Title: Polar metabolites in shoots of untreated Lotus japonicus Gifu grown in soil

Lotus japonicus is a model legume. These plants were grown for 28 days in soil in a greenhouse, watered with nutrient solution without added salt, and had not formed root nodules. Whole shoots without cotyledons were frozen in liquid nitrogen in the middle of the light period, pooled four plants per sample, extracted with methanol/chloroform, and the polar fraction was profiled by GC-MS after derivatization.

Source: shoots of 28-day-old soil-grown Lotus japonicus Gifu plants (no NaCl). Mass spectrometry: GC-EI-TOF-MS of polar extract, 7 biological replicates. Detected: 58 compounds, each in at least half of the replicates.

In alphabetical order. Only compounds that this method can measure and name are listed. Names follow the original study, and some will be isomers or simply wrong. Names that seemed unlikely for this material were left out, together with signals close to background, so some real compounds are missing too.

4-Hydroxybenzoic acid
4-Hydroxycinnamic acid
4-O-Methyl-myo-inositol
Adenosine
Alanine
Asparagine
Aspartic acid
Benzoic acid
Citric acid
Dehydroascorbic acid
Erythronic acid
Ethanolamine
Ferulic acid
Fructose
Fumaric acid
Galactinol
Galactose
Glucose
Glucose 6-phosphate
Glutamic acid
Glutamine
Glyceric acid
Glycerol
Glycine
Glycolic acid
Homoserine
Isoleucine
Lactic acid
Leucine
Lysine
Malic acid
Malonic acid
Maltose
myo-Inositol
Nicotinic acid
Oxalic acid
Palmitic acid
Phenylalanine
Phosphate
Pinitol
Pipecolic acid
Proline
Putrescine
Raffinose
Ribose
Serine
Shikimic acid
Spermidine
Stearic acid
Succinic acid
Sucrose
Threonic acid
Threonine
Trehalose
Tyrosine
Uracil
Valine
Xylose

The list covers the familiar core of a GC-MS polar profile: sugars, amino acids, TCA-cycle acids, phosphate and polyamines. It also includes the methylated inositols pinitol and 4-O-methyl-myo-inositol (ononitol), which are typical of legumes, and the raffinose-family intermediate galactinol.